## Phospholipids of Chinese hamster CHO-K1 cells given fatty-acid-free BSA

CHO-K1 is a Chinese hamster ovary cell line widely used in cell biology and biotechnology. Here the cells were grown in Ham's F-12 medium with serum and given fatty-acid-free bovine serum albumin alone, the vehicle used to deliver fatty acids in parallel experiments. Total lipids were extracted and separated by lipid class on a HILIC column before mass spectrometry in negative ion mode.

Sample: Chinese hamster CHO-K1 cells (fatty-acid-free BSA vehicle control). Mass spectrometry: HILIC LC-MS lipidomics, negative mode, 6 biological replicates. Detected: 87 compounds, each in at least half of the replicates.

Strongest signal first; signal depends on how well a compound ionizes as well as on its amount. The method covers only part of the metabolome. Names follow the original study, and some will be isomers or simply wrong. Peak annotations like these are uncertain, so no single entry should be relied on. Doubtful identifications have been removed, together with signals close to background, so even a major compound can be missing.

PI 18:0_20:4
PS 18:0_18:1
PS 36:1
PS 18:0_22:5
PS 18:0_22:6
BMP 36:2
PS 34:1
PS 40:5
PS 16:0_18:1
BMP 40:7
PS 18:1_18:1
PS 18:0_22:4
PI 18:1_18:1
PG 16:0_18:1
PI 16:0_18:1
PI 18:1_20:4
PS 40:6
PI 16:0_20:4
PG 18:0_18:1
PS 18:0_20:3
PE O-38:6
PI 18:0_18:1
PE 16:0_18:1
PS 36:2
PE 18:1_18:1
BMP 34:1
BMP 34:2
PI 18:0_22:5
PE 18:0_18:1
PS 18:0_20:4
PS 38:3
BMP 36:3
PE 40:6
PI 18:0_22:4
PS 38:4
BMP 44:12
PE O-38:5
PE 18:0_20:4
PI 18:0_22:6
PI 18:0_20:3
PE O-16:1/18:1
PI 16:0_18:2
PE 16:0_22:5
BMP 38:6
PG 18:1_18:1
PI 36:3
PS 16:0_22:6
PE O-16:1_20:4
PC 16:0_22:4
PS 16:0_18:0
PE 16:1_18:1
PC 18:0_22:4
BMP 40:8
PI 16:0_22:6
PS 16:0_18:2
PE O-18:1_18:1
BMP 38:4
PE 18:1_18:2
BMP 38:5
PI 32:1
BMP 36:4
PE 16:0_20:4
PS 34:2
PS 38:5
PE 16:0_16:1
BMP 38:3
PS 36:3
PC O-18:0/18:1
PS 38:6
BMP 42:10
PE 16:0_22:6
PS 16:0_20:4
PE 18:0_22:5
PE O-36:4
PE O-34:1
BMP 42:8
PE 40:4
PE 16:0_16:0
PE 18:0_20:3
BMP 40:5
PS 36:4
PI 16:0_18:0
PE O-36:1
PS 40:4
PE O-32:1
PE O-38:4
BMP 16:0_16:1

Because detection was in negative ion mode, anionic classes such as PI, PS and PG dominate, and choline-containing lipids such as PC are poorly represented. The most prominent species carry a stearoyl (18:0) chain paired with arachidonate, oleate or 22-carbon polyunsaturated chains. Bis(monoacylglycero)phosphate (BMP), a late endosome and lysosome lipid, is isobaric with PG and was told apart by retention time.